**3-(Methylthio)-1-propanol**

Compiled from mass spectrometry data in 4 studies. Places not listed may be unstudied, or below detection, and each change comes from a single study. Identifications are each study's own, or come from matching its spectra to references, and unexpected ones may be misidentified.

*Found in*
- wine (Vitis vinifera with Saccharomyces cerevisiae) | 2 studies
- fruit (Cucumis melo) | 1 study
- wine (Vitis vinifera with Saccharomyces cerevisiae with Torulaspora delbrueckii with Lachancea thermotolerans with Pichia kluyveri with Metschnikowia pulcherrima with Starmerella bacillaris with Kazachstania aerobia) | 1 study